**TG 18:1_32:2**

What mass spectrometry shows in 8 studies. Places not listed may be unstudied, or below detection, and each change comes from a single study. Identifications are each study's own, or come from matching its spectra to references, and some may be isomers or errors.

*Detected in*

* blood plasma (Homo sapiens) — 2 studies
* N/TERT-1 cells (Homo sapiens) — 1 study
* 786-O xenograft tumor (Homo sapiens with Mus musculus) — 1 study
* blood serum (Homo sapiens) — 1 study
* breast cancer cell lines (Homo sapiens) — 1 study
* EO771 cells (Mus musculus) — 1 study
* blubber (Tursiops truncatus) — 1 study

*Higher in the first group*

* mouse EO771 breast cancer cells | palmitoleic acid (5 µM, 2 days) vs DMSO | 78× (n=3)